Serum metabolites of rats with smoke- and LPS-induced COPD, with and without aminophylline treatment

Rats were given COPD-like lung disease by placing bacterial lipopolysaccharide into the trachea and exposing them to cigarette smoke. Some of these rats were then treated with aminophylline, and serum from treated and untreated rats was profiled by untargeted liquid chromatography–mass spectrometry in positive ion mode. Aminophylline is a theophylline salt used as a bronchodilator. It acts mainly by inhibiting phosphodiesterases and blocking adenosine receptors, and here it serves as a conventional reference drug.

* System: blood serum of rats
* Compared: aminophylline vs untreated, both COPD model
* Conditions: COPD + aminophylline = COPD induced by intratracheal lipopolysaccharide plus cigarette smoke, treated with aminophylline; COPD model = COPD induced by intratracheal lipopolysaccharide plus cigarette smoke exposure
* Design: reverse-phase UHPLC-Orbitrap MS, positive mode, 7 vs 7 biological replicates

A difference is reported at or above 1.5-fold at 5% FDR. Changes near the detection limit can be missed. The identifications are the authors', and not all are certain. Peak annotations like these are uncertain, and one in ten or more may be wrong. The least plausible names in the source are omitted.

Of 87 compounds compared, 1 was higher and none lower in “COPD + aminophylline” than in “COPD model”.

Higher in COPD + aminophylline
molecule	factor
Hippuric acid	1.9×

Hippuric acid is the glycine conjugate of benzoic acid, which comes largely from gut microbial breakdown of dietary plant phenolics, so its serum level reflects both diet and the microbiota. Healthy rats and rats given an herbal formula also tended to have higher levels than untreated COPD rats. The difference may therefore reflect a lowered level in the disease model rather than an effect specific to aminophylline.